Small molecules in blood plasma of adult non-radiation workers (Homo sapiens), positive-ion LC-MS

Plasma was collected from healthy adult workers with no occupational radiation exposure, recruited as controls for a study of long-term low-dose radiation in radiation workers from the same city. Metabolites were extracted by methanol/acetonitrile protein precipitation and profiled by untargeted reversed-phase UPLC-MS/MS in positive ion mode. Identifications came from MS1 and MS2 database matching.

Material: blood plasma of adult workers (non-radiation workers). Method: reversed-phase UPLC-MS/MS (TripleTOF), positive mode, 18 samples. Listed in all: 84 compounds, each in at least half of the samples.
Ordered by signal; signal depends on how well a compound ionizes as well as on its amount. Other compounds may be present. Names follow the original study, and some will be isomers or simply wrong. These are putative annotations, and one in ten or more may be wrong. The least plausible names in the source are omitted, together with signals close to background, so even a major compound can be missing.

1. Betaine
2. CAR 2:0
3. Creatinine
4. Glycerophosphocholine
5. Creatine
6. Phenylalanine
7. Histidine
8. Tryptophan
9. Glutamine
10. Arginine
11. Glucose
12. Hypoxanthine
13. CAR 8:0
14. Uric acid
15. Phenylacetylglutamine
16. CAR 16:0
17. Alanine
18. 3-Methylhistidine
19. Bilirubin
20. Taurine
21. ADMA
22. Linoleic acid
23. Pipecolic acid
24. Citrulline
25. Trimethylamine N-oxide
26. Ergothioneine
27. Methionine
28. Glutamic acid
29. Threonine
30. Lysine
31. Pyroglutamic acid
32. Cortisol
33. N6,N6,N6-Trimethyllysine
34. alpha-Tocopherol
35. myo-Inositol
36. Glycodeoxycholic acid
37. Biliverdin
38. Guanidoacetic acid
39. Cortisone
40. Cystine
41. Ornithine
42. gamma-Tocopherol
43. Kynurenine
44. Kynurenic acid	seen in 15 of 18
45. Uridine
46. Inosine
47. Indole-3-acetic acid
48. Glycocholic acid
49. Chenodeoxycholic acid
50. 1-Pyrroline-5-carboxylic acid
51. Asparagine
52. EPA
53. Pseudouridine
54. Serine
55. Cholic acid
56. FA 18:1
57. 4-Hydroxyphenylacetylglycine
58. 1-Methylxanthine
59. Methionine sulfoxide
60. Taurodeoxycholic acid
61. 2-Aminobutyric acid
62. Imidazoleacetic acid
63. Indoleacrylic acid
64. 3-Hydroxyanthranilic acid
65. Xanthine
66. 5'-Methylthioadenosine
67. Androstenedione
68. S-Adenosylhomocysteine
69. Phenylpropanoic acid
70. Pyridoxal
71. Glucuronic acid
72. Hippuric acid
73. Riboflavin
74. 4-Guanidinobutanoic acid
75. Glycine
76. Pantothenic acid
77. Phenylacetylglycine
78. Guanosine
79. N-Acetylneuraminic acid
80. 3-Hydroxybutyric acid
81. Glycerophosphoethanolamine
82. 5-Acetylamino-6-amino-3-methyluracil
83. Cytidine
84. Hypotaurine

Polar cations lead the list: betaine, acetylcarnitine, creatinine, glycerophosphocholine and creatine, followed by amino acids. Heme breakdown products (bilirubin, biliverdin), steroids (cortisol, cortisone), tocopherols and caffeine metabolites such as 1-methylxanthine are also detected.